Metabolites of Salix songarica flowers from Shihezi, Xinjiang (negative-mode LC–MS)

Flowers (catkins) of the Songarian willow, Salix songarica, were collected at Shihezi in Xinjiang, China, frozen in liquid nitrogen and extracted with aqueous methanol. Extracts were profiled by untargeted reversed-phase LC–MS in negative ionization mode, and compounds were annotated by matching spectra against reference libraries. Willows are known for salicinoids, phenolic glycosides such as salicin that are related to salicylic acid.

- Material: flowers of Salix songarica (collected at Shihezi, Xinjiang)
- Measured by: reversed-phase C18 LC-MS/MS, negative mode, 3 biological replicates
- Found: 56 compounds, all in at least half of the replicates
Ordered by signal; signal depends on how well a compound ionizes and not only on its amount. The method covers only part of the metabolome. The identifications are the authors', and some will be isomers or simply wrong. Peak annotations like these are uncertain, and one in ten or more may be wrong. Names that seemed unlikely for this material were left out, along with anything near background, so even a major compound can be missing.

- Quinic acid
- Luteolin
- Citric acid
- Malic acid
- Catechin
- Procyanidin B1
- Gluconic acid
- Isoquercitrin
- Succinic acid
- UDP-galactose
- Glucose
- Salicin
- Procyanidin B2
- 2-Oxoglutaric acid
- LPA 18:2
- cis-Aconitic acid
- Threonic acid
- Salicylic acid 2-O-glucoside
- Galacturonic acid
- Gallic acid
- 13-HOTrE
- Quercetin 3-O-glucuronide
- ADP
- Ribose
- Azelaic acid
- LPG 16:0
- Ferulic acid O-hexoside
- UDP-N-acetylglucosamine
- 5-Dehydroshikimic acid or Shikimic acid
- LPI 18:2
- Caffeic acid O-glucoside
- Fumaric acid
- LPC 18:2
- 2-Isopropylmalic acid
- 1-O-Sinapoyl-beta-D-glucose
- Sucrose
- Glutathione disulfide
- Tyrosine
- 2,4-Dihydroxybenzoic acid
- Guanosine
- LPG 18:2
- Phenylalanine
- LPC 18:3
- Uridine
- LPG 18:3
- LPE 18:2
- Abscisic acid glucose ester
- 12,13-DiHOME
- Jasmonic acid
- Pheophorbide A
- N-Acetylglutamic acid
- 9,10-DiHOME
- Glutathione
- Leu-Ala
- LPE 18:1
- Lauric acid

Quinic acid leads the list, followed by luteolin and the organic acids citric and malic acid. Catechin and procyanidins B1 and B2 point to an active flavan-3-ol and condensed-tannin pathway, and the willow salicinoid salicin is detected alongside salicylic acid 2-O-glucoside. Signal in negative mode depends on how well each compound ionizes, so the order is only a rough guide to amount.